# Leu-Tyr

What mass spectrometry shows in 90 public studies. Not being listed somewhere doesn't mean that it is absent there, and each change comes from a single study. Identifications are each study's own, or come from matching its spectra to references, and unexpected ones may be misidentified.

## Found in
feces (Mus musculus) — 14 studies
feces (Homo sapiens) — 11 studies
liver (Mus musculus) — 5 studies
cecal contents (Mus musculus) — 4 studies
cecal contents (Gallus gallus) — 3 studies
saliva (Homo sapiens) — 3 studies
colon contents (Mus musculus) — 3 studies
intestinal contents (Acrossocheilus fasciatus) — 1 study
cultured cells (Alexandrium pacificum) — 1 study
feces (Andrias davidianus) — 1 study
abdomen (Apis mellifera) — 1 study
leaf (Arabidopsis thaliana) — 1 study
leaf (Arabidopsis thaliana with Pseudomonas syringae) — 1 study
polyp (Aurelia coerulea) — 1 study
polyp (Aurelia coerulea with Bacillus paramycoides) — 1 study
fruiting body (Auricularia heimuer) — 1 study
MDBK cells (Bos taurus) — 1 study
feces (Bos taurus) — 1 study
seed (Chenopodium album) — 1 study
seed (Chenopodium formosanum) — 1 study
seed (Chenopodium quinoa) — 1 study
CHO cells (Cricetulus griseus) — 1 study
intestine (Ctenopharyngodon idella) — 1 study
hindgut (Cyprinus carpio) — 1 study
hindgut (Cyprinus carpio with Aeromonas hydrophila) — 1 study
intestinal contents (Cyprinus carpio) — 1 study
leaf (Glycine max) — 1 study
root (Glycine max) — 1 study
seed (Glycine max) — 1 study
stem (Glycine max) — 1 study
cultured cells (Hannaella zeae) — 1 study
T47D cells (Homo sapiens) — 1 study
colorectal tumor (Homo sapiens) — 1 study
HepG2 cells (Homo sapiens) — 1 study
colorectum (Homo sapiens) — 1 study
intestinal contents (Micropterus salmoides) — 1 study
cecal contents (Mus musculus with Clostridioides difficile) — 1 study
tumor-associated macrophages (Mus musculus) — 1 study
RAW264.7 cells (Mus musculus) — 1 study
feces (Mus musculus with Saccharomyces boulardii) — 1 study
colon (Mus musculus) — 1 study
blood serum (Mus musculus) — 1 study
intestinal contents (Mus musculus) — 1 study
intestinal contents (Mus musculus with Escherichia coli) — 1 study
stomach (Mus musculus) — 1 study
NIH-3T3 cells (Mus musculus) — 1 study
cultured cells (Nostoc sp.) — 1 study
longissimus dorsi muscle (Oryctolagus cuniculus) — 1 study
mycelium (Penicillium italicum) — 1 study
cultured cells (Proteus mirabilis) — 1 study
INS-1 cells (Rattus norvegicus) — 1 study
cultured cells (Salmonella enterica) — 1 study
shoot (Secale cereale) — 1 study
intestine (Seriola dumerili) — 1 study
intestinal contents (Siniperca chuatsi) — 1 study
fruit (Solanum lycopersicum) — 1 study
biceps femoris muscle (Sus scrofa) — 1 study
colon contents (Sus scrofa) — 1 study

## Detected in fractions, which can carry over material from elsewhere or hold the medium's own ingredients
root exudate, root exudates (Arabidopsis thaliana) — 1 study
cell suspension culture, soluble fraction (Arabidopsis thaliana) — 1 study
flower, culture medium (Dendrobium officinale) — 1 study
cultured cells, culture medium (Enterococcus faecium) — 1 study
cultured cells, culture medium (Rhizopus microsporus) — 1 study
cultured cells, culture medium (Saccharomyces cerevisiae) — 1 study
cultured cells, culture medium (Saccharomyces cerevisiae with Weissella confusa) — 1 study
cultured cells, extracellular vesicles (Shewanella oneidensis) — 1 study
cultured cells, culture medium (Weissella confusa) — 1 study

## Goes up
sarafloxacin-resistant vs susceptible strain evolved from the same parent [Salmonella enterica serovar Typhimurium CICC21484 cells grown in LB to exponential phase]: 2.6x (n=6)
co-culture with Bacillus SG15 vs seawater, 32 days [polyps of the moon jellyfish Aurelia coerulea]: 3.5x (n=6)
high-protein low-oil substitution line vs Suinong14 [roots of Glycine max plants at 85 days]: 1.9x (n=6)

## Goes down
Sphingomonas paucimobilis-conditioned vs uninoculated LB medium [LB broth culture supernatant for Sphingomonas paucimobilis]: 48x (n=3)